Title: Lipids of salt-stressed Arabidopsis thaliana ahp2 ahp3 ahp5 seedlings compared with salt-stressed Col-0

Seedlings of the ahp2 ahp3 ahp5 cytokinin-signalling mutant and of wild-type Col-0 were grown for 10 days, then placed on half-strength MS agar containing 200 mM NaCl for 24 h. Whole seedlings were analysed by reverse-phase LC-MS lipidomics. The AHP proteins pass the cytokinin signal from receptors to nuclear response regulators, and losing three of them makes plants largely cytokinin-insensitive and more salt tolerant.

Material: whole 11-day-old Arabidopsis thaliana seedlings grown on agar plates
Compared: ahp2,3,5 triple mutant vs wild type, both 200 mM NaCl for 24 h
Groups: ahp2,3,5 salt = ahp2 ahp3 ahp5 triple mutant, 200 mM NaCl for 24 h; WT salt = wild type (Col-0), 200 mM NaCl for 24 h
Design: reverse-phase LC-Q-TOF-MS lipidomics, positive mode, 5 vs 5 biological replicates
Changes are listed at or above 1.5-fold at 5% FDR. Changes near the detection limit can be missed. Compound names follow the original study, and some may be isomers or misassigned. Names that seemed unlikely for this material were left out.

Of 118 compounds tested, 31 were higher and 6 lower in “ahp2,3,5 salt” than in “WT salt”.

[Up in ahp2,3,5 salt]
Name,Fold change,q
TG 58:3,87x,0.0003
TG 56:4,16x,0.0001
TG 56:3,13x,0.001
TG 50:3,8.1x,2e-05
TG 56:6,5.9x,0.004
Pheophorbide A,5.9x,0.0009
TG 52:6,4.6x,3e-07
TG 52:5,3.6x,2e-06
TG 56:5,3.3x,0.05
TG 50:2,2.9x,5e-05
TG 52:7,2.4x,0.0002
TG 52:4,2.3x,0.0001
DGDG 36:2,2.3x,0.0005
TG 50:4,2.2x,0.01
LPC 18:2,2.2x,0.03
LPC 16:0,2.1x,0.02
SQDG 36:5,2.1x,2e-06
TG 54:9,2x,7e-06
SQDG 36:4,1.9x,0.0002
SQDG 34:1,1.7x,0.0006
CaGlcSE 18:2,1.7x,0.0008
DGDG 36:4,1.7x,2e-06
SQDG 34:2,1.7x,0.0003
CaGlcSE 16:0,1.7x,2e-05
TG 50:5,1.7x,0.003
Ubiquinol-9,1.7x,2e-06
TG 54:8,1.6x,0.0001
SQDG 36:6,1.6x,5e-06
DG 36:6,1.6x,0.0001
alpha-Tocopherol,1.5x,0.002

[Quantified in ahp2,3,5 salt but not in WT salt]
Name,Replicates detected
TG 58:4,5/5

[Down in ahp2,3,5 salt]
Compound,Fold change,q
MGDG 34:1,2.1x,6e-06
MGDG 34:2,1.9x,2e-06
DG 34:1,1.7x,0.0002
Decaprenol,1.7x,3e-06
PG 34:1,1.7x,7e-06
PE 34:1,1.6x,0.0001

Triacylglycerols again lead the increases, with the largest folds in species of 56 to 58 acyl carbons, which are typical of seed storage oil. Lysophosphatidylcholines, several SQDG species, acylated campesteryl glucosides and the chlorophyll breakdown product pheophorbide a are also higher. Some MGDG, PG and DG species with 34 carbons and one double bond, such as MGDG 34:1, PG 34:1 and DG 34:1, are lower, as is decaprenol.